Title: Metabolite differences between fourth-stage and third-stage Anisakis simplex larvae (negative-mode LC-MS)

Anisakis simplex third-stage (L3) larvae live in fish and squid. Once eaten by a cetacean, they moult in its stomach to the fourth stage (L4). Here, L4 larvae taken from striped dolphin were compared with L3 larvae taken from hake. Whole larvae were extracted with cold aqueous methanol and profiled by reverse-phase LC-MS in negative ion mode.

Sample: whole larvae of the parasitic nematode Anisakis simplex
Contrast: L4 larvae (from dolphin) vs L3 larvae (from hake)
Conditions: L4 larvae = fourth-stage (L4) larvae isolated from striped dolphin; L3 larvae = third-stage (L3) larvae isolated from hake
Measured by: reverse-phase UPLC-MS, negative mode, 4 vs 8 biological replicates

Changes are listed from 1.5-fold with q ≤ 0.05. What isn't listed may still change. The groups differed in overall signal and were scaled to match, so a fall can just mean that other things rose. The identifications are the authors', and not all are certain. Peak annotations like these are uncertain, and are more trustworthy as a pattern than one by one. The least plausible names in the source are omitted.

Of 65 compounds compared, 11 were higher and 17 lower in “L4 larvae” than in “L3 larvae”.

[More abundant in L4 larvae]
metabolite	factor
4-Hydroxyphenylpyruvic acid	34-fold
Palmitoleic acid	33-fold
Glyceric acid	12-fold
Capric acid	6.1-fold
LPE 16:0	6-fold
Myristic acid	3.7-fold
LPE 18:1	3.6-fold
Thymidine	3-fold
Lauric acid	2.6-fold
Pentadecanoic acid	2.3-fold
LPE 18:0	1.6-fold

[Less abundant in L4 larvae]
name	factor
Trehalose	310-fold
gamma-Glu-Leu	160-fold
Leu-Trp	130-fold
Gly-Leu	66-fold
Arginine	57-fold
Uridine	27-fold
Tyrosine	27-fold
Histidine	9.3-fold
Methionine	8.8-fold
Glu-Met	8.4-fold
Thr-Phe	6.6-fold
Asp-Phe	4-fold
Adenosine	3.8-fold
Linoleic acid	3.6-fold
Leucine	3-fold
Uracil	3-fold
2-Aminoadipic acid	2.1-fold

Compared with L3, the L4 larvae have much less trehalose, several dipeptides and free arginine, tyrosine and uridine, but more saturated medium-chain fatty acids and lysophosphatidylethanolamines. Developmental stage cannot be separated from host species, host body temperature and diet here: the L3 larvae came from a cold-blooded fish and the L4 larvae from a warm-blooded dolphin.